## Pea leaf metabolites after inoculation with Rhizophagus irregularis versus uninoculated plants at first flowering

Pea plants (cultivar Finale) were grown under phosphate limitation with or without inoculum of the arbuscular mycorrhizal fungus Rhizophagus irregularis, which colonizes roots and supplies phosphate in exchange for plant carbon. At 42 days, when the first flower opened, the youngest fully developed leaf was sampled from each plant and leaves from several plants were pooled. Leaf metabolites were profiled by GC-MS after silylation.

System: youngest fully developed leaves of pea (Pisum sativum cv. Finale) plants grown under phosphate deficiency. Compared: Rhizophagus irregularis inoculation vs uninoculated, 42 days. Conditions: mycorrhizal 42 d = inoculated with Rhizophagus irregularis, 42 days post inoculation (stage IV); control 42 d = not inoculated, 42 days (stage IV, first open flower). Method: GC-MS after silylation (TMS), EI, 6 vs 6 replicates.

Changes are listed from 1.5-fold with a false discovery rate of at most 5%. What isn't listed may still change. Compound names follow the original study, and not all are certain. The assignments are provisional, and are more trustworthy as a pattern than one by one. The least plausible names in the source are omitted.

Of 81 compounds tested, 4 were higher and none lower in “mycorrhizal 42 d” than in “control 42 d”.

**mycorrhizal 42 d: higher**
Compound,Fold change,Consistent replicates
Proline,20x,6/6
Urea,7.3x,6/6
Erythritol,6.9x,6/6
Tyrosine,3.7x,6/6

Four named compounds pass the test, all higher in leaves of inoculated plants, led by proline and urea, both tied to nitrogen metabolism. The same pattern is partly seen in leaves of younger plants and is not seen at pod filling. It may therefore reflect the slower development of inoculated plants rather than a direct symbiotic signal. Each group's six profiles are two technical repeats of three pooled biological samples.